== Amino acid levels in spent medium of a third coevolved Saccharomyces cerevisiae isolate relative to the parental strain ==

This comparison comes from an experiment in which riboflavin-dependent yeast (RIB4 and RIB5 deleted) was propagated with Lactiplantibacillus plantarum. In that setting, bacterial riboflavin secretion and yeast-supplied nutrients sustained the community. An evolved yeast clone and the starting strain were cultured separately, and amino acids in the spent medium were measured by HILIC LC-MS.

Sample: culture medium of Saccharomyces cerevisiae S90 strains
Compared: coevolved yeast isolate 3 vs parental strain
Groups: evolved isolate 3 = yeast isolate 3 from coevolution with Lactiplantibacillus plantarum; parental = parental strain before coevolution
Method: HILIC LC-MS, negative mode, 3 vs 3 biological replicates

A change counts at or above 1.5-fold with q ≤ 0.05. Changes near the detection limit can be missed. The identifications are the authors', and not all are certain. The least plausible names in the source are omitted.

Of 6 compounds tested, 1 was higher and 1 lower in “evolved isolate 3” than in “parental”.

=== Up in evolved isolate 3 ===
Glutamic acid: 2.8-fold.

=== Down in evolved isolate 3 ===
Glutamine: 3.1-fold.

This isolate's medium holds more glutamate and less glutamine than the parental strain's, a pattern shared across the coevolved yeast clones.